**Metabolites identified in human adipose tissue surgical specimens by LC-MS/MS**

Discarded adipose tissue specimens from surgery were collected for a study of fat accumulation at the back of the neck, sometimes called a dorsocervical fat pad or buffalo hump. Small pieces of frozen tissue were extracted with aqueous methanol and analysed by untargeted reverse-phase liquid chromatography-tandem mass spectrometry in both positive and negative ion modes. Compounds were named by matching their fragmentation spectra against spectral libraries. This list pools specimens from both groups of the study.

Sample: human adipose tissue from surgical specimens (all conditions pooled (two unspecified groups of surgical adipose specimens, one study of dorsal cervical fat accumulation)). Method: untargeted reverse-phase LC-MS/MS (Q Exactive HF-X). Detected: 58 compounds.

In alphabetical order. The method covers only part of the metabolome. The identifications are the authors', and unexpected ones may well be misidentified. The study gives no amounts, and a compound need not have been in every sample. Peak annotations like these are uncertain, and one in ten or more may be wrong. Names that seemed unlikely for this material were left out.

Alanine
AMP
Arginine
Asparagine
Aspartic acid
CAR 16:0
CAR 18:0
CAR 18:1
CAR 18:2
CAR 2:0
CAR 3:0
CAR 5:0
Carnitine
Creatine
Glutamic acid
Glutamine
Glutathione
Glutathione disulfide
Glycerophosphocholine
Glycine
Guanosine
Histidine
Hypoxanthine
Inosine
Isoleucine
Linoleoyl ethanolamide
LPC 18:1
LPC 20:3
LPC 20:4
LPC O-18:1
LPE 16:0
LPE 18:1
Lysine
Methionine
MG 18:1
MG 18:2
Nicotinamide
Nicotinic acid
Oleoyl ethanolamide
Palmitoylethanolamide
Pantothenic acid
PC 16:0_18:1
PC 18:2_18:2
Phe-Pro
Piperidine acid
Proline
Pyridoxal
Serine
SM 18:1;O2/16:0
Spermidine
Sphinganine
Stearoyl ethanolamide
Taurine
Threonine
Tryptophan
Tyrosine
Valine
Xanthosine

Alongside common amino acids and purine nucleosides, the list includes carnitine and a series of acylcarnitines from acetyl through long-chain species, several lysophosphatidylcholines and lysophosphatidylethanolamines, and monoacylglycerols. Several N-acylethanolamines were also identified, including palmitoylethanolamide, oleoyl ethanolamide and linoleoyl ethanolamide, which are lipid signalling molecules related to endocannabinoids.